Dissolved metabolites in seawater after 8-hour incubation with the sea fan Gorgonia ventalina (targeted LC-MS/MS, negative mode)

Gorgonia ventalina, the common sea fan, is a Caribbean octocoral. In this experiment, colonies were placed individually in tanks of 0.2 µm-filtered offshore seawater under light for 8 h. The water was then refiltered and its dissolved metabolites were captured by PPL solid-phase extraction. The measured pool therefore combines the colonies' exudates with the seawater's own dissolved background.

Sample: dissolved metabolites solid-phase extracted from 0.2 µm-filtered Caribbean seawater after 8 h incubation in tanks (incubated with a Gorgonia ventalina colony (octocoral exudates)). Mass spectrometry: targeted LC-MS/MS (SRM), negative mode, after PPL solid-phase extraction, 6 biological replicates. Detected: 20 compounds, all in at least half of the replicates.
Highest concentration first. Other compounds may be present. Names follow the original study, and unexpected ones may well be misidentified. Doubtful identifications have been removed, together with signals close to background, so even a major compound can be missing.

1. 3-Methyl-2-oxobutanoic acid
2. Glucose 6-phosphate
3. 3-Methyl-2-oxovaleric acid  seen in 4 of 6
4. Malic acid
5. 2-Oxoglutaric acid
6. Succinic acid
7. Syringic acid  seen in 4 of 6
8. 4-Hydroxybenzoic acid
9. Citric acid  seen in 3 of 6
10. Inosine
11. Thymidine  seen in 3 of 6
12. Deoxyuridine  seen in 3 of 6
13. Pantothenic acid
14. Glycerol 3-phosphate  seen in 3 of 6
15. 6-Phosphogluconic acid  seen in 3 of 6
16. Glucosamine 6-phosphate  seen in 4 of 6
17. Isethionic acid
18. Xanthosine  seen in 5 of 6
19. 2,3-Dihydroxybenzoic acid
20. N-Acetylglutamic acid  seen in 3 of 6

Two branched-chain keto acids rank near the top: 3-methyl-2-oxobutanoate, from valine, and 3-methyl-2-oxovalerate, from isoleucine. They sit alongside glucose 6-phosphate and the TCA-cycle acids malate, 2-oxoglutarate and succinate. The phenolic acids syringic acid and 4-hydroxybenzoic acid are prominent, and the B vitamin pantothenic acid is also quantified.